## Metabolites in feces of healthy male C57BL/6J mice (negative-ion LC-MS)

Fecal pellets were collected from healthy 8-week-old male C57BL/6J mice, each housed alone in a clean cage for a day beforehand. These untreated animals were the reference group in a study of flaxseed lignans in experimental autoimmune myasthenia gravis, a model in which mice are immunized against a peptide of the acetylcholine receptor. Metabolites were extracted with methanol, acetonitrile and water and measured by untargeted reversed-phase LC-MS in negative-ion mode.

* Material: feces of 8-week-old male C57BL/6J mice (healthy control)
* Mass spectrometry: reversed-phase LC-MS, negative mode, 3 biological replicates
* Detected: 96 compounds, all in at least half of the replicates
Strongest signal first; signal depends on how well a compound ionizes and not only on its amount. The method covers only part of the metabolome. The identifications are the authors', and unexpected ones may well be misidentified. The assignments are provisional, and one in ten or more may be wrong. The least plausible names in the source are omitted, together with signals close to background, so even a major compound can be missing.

* N-Acetylneuraminic acid
* 3-Methyl-2-oxovaleric acid
* Linoleic acid
* Arachidonic acid
* Phenylalanine
* Succinic acid
* Deoxycholic acid
* Docosahexaenoic acid
* Pantothenic acid
* Ferulic acid
* LPE 16:0
* 2-Hydroxy-3-methylpentanoic acid
* Tryptophan
* Dodecanedioic acid
* 2-Hydroxyisocaproic acid
* Kynurenic acid
* Glutamic acid
* Malic acid
* Chenodeoxycholic acid
* Docosapentaenoic acid
* N-Acetylglutamic acid
* LPE 18:0
* 3-(3-Hydroxyphenyl)propionic acid sulfate
* Enterolactone
* N-Acetylmethionine
* 7-Ketolithocholic acid
* Dihydroferulic acid
* Phenylpyruvic acid
* 2-Oxoglutaric acid
* Dihomo-gamma-linolenic acid
* Uridine
* Azelaic acid
* LPE 18:1
* EPA
* Suberic acid
* 4-Pyridoxic acid
* 3-Hydroxy-3-methylglutaric acid
* LPC 18:2
* Aspartic acid
* LPE 18:2
* Genistein
* 4-Hydroxybenzoic acid
* Protocatechuic acid
* Val-Leu
* 2-Hydroxyglutaric acid
* Xanthosine
* Taurine
* N-Acetylaspartic acid
* N-Acetylalanine
* Deoxyuridine
* Isocitric acid
* Indoxyl sulfate
* Pseudouridine
* 4-Hydroxyphenyllactic acid
* 4-Hydroxycinnamic acid
* N-Acetylleucine
* N-Acetylphenylalanine
* 5-Aminopentanoic acid
* Leu-Val
* N-Acetylvaline
* Glucose
* Ala-Ile
* Orotic acid
* Arginine
* Phenol sulfate
* Deoxyguanosine
* Indolelactic acid
* Caffeic acid
* Nicotinic acid
* Val-Phe
* Daidzein 4'-sulfate
* p-Cresol sulfate
* Ala-Gly
* Enterodiol
* N2-Acetylornithine
* Mevalonic acid
* N-Acetylasparagine
* Asp-Ile
* Phenylacetylglutamine
* Acetylglycine
* Vanillic acid
* Leu-Ala
* N-Acetyltyrosine
* Biotin
* Asp-Leu
* 3-Ureidopropionic acid
* 3,4-Dihydroxyphenylacetic acid
* Ala-Val
* N2-Acetyllysine
* Phe-Asp
* Arg-Ile
* N-Acetylarginine
* 2-Oxoadipic acid
* Ala-Thr
* Leu-Phe
* Phe-Tyr

Secondary bile acids such as deoxycholic acid, among the strongest signals, and 7-ketolithocholic acid are present alongside the primary bile acid chenodeoxycholic acid, reflecting bacterial modification of bile in the colon. Polyunsaturated fatty acids (linoleic, arachidonic, docosahexaenoic) are prominent, and diet-derived phenolics are also detected, including ferulic acid, genistein and the microbial lignan product enterolactone. The plant compounds most likely come from the chow.